# Metabolite levels in human whole blood, plasma and red cells over 24 hours, negative-ion LC-MS

Healthy adult volunteers gave venous blood at 9:00 after an overnight fast, again at 10:00 and at 13:00 while still fasting, and at 9:00 the next morning after normal meals and a second overnight fast. At each draw, whole blood, plasma and a low-speed red-cell pellet were quenched in cold methanol. Polar metabolites were then profiled by hydrophilic-interaction LC-MS in negative-ion mode.

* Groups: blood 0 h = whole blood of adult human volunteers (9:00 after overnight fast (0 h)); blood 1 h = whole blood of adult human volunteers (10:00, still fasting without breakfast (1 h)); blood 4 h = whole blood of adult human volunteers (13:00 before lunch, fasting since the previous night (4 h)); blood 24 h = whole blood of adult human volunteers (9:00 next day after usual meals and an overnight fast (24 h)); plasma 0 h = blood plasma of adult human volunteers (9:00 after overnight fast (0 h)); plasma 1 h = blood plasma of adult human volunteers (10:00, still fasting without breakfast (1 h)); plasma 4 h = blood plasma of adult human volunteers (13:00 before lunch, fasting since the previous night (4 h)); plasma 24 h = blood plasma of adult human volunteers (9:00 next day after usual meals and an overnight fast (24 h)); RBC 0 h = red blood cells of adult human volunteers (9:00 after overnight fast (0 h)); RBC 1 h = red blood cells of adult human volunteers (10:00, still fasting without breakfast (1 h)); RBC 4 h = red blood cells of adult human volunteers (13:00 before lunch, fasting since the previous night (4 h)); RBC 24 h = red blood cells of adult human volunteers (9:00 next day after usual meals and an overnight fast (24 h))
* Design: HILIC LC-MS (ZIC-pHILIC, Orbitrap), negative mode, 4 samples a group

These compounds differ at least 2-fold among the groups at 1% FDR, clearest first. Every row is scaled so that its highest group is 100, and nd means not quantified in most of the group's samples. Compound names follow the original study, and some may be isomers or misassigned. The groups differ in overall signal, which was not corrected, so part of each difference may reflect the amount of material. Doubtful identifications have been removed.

compound	blood 0 h	blood 1 h	blood 4 h	blood 24 h	plasma 0 h	plasma 1 h	plasma 4 h	plasma 24 h	RBC 0 h	RBC 1 h	RBC 4 h	RBC 24 h
Diphosphoglyceric acid	57	64	68	67	<1	<1	<1	<1	88	84	100	90
3-Phosphoglyceric acid	64	73	74	71	<1	1	<1	1	98	91	100	98
6-Phosphogluconic acid	66	68	70	75	<1	1	2	2	89	97	93	100
Glucose 6-phosphate	58	58	61	69	2	3	3	4	82	78	91	100
UDP-glucose	77	75	72	76	3	4	3	3	99	91	100	88
GDP	82	80	82	85	3	3	4	4	90	99	100	93
Fructose 6-phosphate	65	67	73	72	3	4	5	5	80	75	91	100
Pentose phosphate	55	60	62	71	2	3	3	3	84	80	100	89
UDP-glucuronic acid	81	90	86	83	6	6	5	6	100	89	99	84
Gluconic acid	59	69	66	62	7	7	6	6	92	96	100	100
Aspartic acid	55	55	56	64	11	15	13	15	75	91	94	100
UDP-N-acetylglucosamine	85	80	84	83	9	12	10	14	89	87	99	100
Glutamic acid	56	63	66	75	14	18	18	22	68	63	100	100
Sedoheptulose 7-phosphate	87	85	97	100	12	18	20	19	43	43	65	69
Malic acid	57	67	70	69	18	22	20	26	90	88	98	100
UTP	84	94	95	100	17	23	26	30	76	56	82	75
Citric acid	43	47	50	51	74	90	81	100	23	22	31	23
Citramalic acid	75	82	82	81	27	31	31	31	98	97	94	100
Glycerol 2-phosphate	83	80	83	82	28	31	30	32	99	81	100	93
Quinolinic acid	34	43	48	37	62	80	100	68	17	19	25	20
Glycochenodeoxycholic acid	86	56	22	38	100	59	24	57	46	26	13	23
GMP	60	62	69	59	29	29	43	31	86	94	100	81
Indoxyl sulfate	63	57	62	68	70	73	83	100	33	30	34	39

Red-cell metabolites, namely 2,3-diphosphoglyceric acid, hexose and pentose phosphates, 6-phosphogluconic acid and nucleotide sugars, are high in red cells and whole blood and much lower in plasma. Citric acid, quinolinic acid and indoxyl sulfate instead peak in plasma. Glycochenodeoxycholic acid, a conjugated bile acid, drops in all three materials from 9:00 to 13:00 during the continued fast and is partly restored the next morning. The red-cell fraction also carries these plasma compounds, consistent with plasma left in the loosely packed pellet.